TG 16:0_37:3

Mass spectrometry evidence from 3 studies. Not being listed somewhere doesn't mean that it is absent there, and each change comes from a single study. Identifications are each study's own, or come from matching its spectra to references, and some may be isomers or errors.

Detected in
blood serum (Homo sapiens) [1 study]
blood plasma (Homo sapiens) [1 study]
EO771 cells (Mus musculus) [1 study]